== Polar metabolites detected in shoots of control Lotus japonicus Gifu B-129 plants ==

Lotus japonicus is the model legume of this genus, and Gifu B-129 is its standard reference ecotype. The plants were grown for 32 days in soil watered with nutrient solution and no added NaCl, and they stayed vegetative and non-nodulated. Whole shoots were collected in mid-light period, and derivatized polar extracts were profiled by GC-MS.

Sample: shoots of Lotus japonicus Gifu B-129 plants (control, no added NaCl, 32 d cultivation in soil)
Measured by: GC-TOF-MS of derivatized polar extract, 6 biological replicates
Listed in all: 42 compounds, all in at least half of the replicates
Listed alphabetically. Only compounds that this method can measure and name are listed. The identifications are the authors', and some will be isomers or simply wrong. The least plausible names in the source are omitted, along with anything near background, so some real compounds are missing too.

molecule,found_in
2-Isopropylmalic acid,6/6
3-Hydroxy-3-methylglutaric acid,6/6
4-Hydroxybenzoic acid,6/6
4-Hydroxycinnamic acid,6/6
4-O-Methyl-myo-inositol,6/6
Alanine,6/6
Asparagine,6/6
Aspartic acid,6/6
beta-Alanine,6/6
cis-Aconitic acid,6/6
Citramalic acid,6/6
Citric acid,6/6
Dehydroascorbic acid,6/6
Erythritol,6/6
Erythronic acid,6/6
Ferulic acid,6/6
Fructose,6/6
Fumaric acid,6/6
GABA,6/6
Galactaric acid,6/6
Galactinol,5/6
Galactonic acid,6/6
Glucaric acid,6/6
Glucose,6/6
Glutamic acid,6/6
Glyceric acid,6/6
Glycerophosphoglycerol,5/6
Lysine,6/6
Maltose,5/6
Methyl glucoside,6/6
myo-Inositol,6/6
Phosphate,6/6
Pinitol,6/6
Putrescine,6/6
Quinic acid,6/6
Raffinose,5/6
Serine,6/6
Sucrose,6/6
Threonic acid,6/6
"Threonic acid 1,4-lactone",6/6
Threonine,6/6
Trehalose,6/6

Sugars detected include sucrose, glucose, fructose, maltose, trehalose and raffinose, alongside galactinol and the methylated inositols pinitol and ononitol. Nitrogen-rich compounds such as asparagine, glutamate and putrescine are also present. The list is not ranked by amount.